**HexCer 18:2;O2/18:0**

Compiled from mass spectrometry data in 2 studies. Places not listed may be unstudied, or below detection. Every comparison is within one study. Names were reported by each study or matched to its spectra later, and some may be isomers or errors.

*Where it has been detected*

• blood serum (Homo sapiens); 1 study
• milk (Mus musculus); 1 study

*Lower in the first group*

• maternal MASLD with impaired litters vs control dams — early milk (lactation days 1-3 composite) of mouse dams — 1.5-fold (n=17)
• maternal MASLD with resilient litters vs control dams — early milk (lactation days 1-3 composite) of mouse dams — 1.6-fold (n=18)